== Bile acids in serum of normal-yield mid-lactation Holstein dairy cows ==

Blood serum was collected from second-parity Holstein cows in mid-lactation whose milk yield was in the normal range for a large commercial herd. Bile acids were measured with a targeted LC-MS/MS panel. The liver makes the primary bile acids cholic and chenodeoxycholic acid and conjugates them to glycine or taurine. Gut bacteria deconjugate them with bile salt hydrolases and convert them into secondary bile acids such as deoxycholic and lithocholic acid, some of which return to the blood.

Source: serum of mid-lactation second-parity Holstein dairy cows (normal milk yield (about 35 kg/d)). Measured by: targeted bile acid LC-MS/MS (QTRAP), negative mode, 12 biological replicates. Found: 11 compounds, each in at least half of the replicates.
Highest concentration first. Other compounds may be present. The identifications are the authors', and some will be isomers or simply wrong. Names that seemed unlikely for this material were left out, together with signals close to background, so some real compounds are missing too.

- Glycocholic acid
- Cholic acid
- Taurocholic acid
- Glycochenodeoxycholic acid
- Taurochenodeoxycholic acid
- Glycodeoxycholic acid
- Taurodeoxycholic acid
- Deoxycholic acid
- Chenodeoxycholic acid
- 12-Ketochenodeoxycholic acid
- Lithocholic acid

Cholic acid and its glycine and taurine conjugates lead this panel, followed by conjugates of chenodeoxycholic acid, which fits the cholic acid-rich bile of cattle. The secondary bile acid deoxycholic acid appears mainly as its glycine and taurine conjugates, with much less in free form, and lithocholic acid is near the bottom.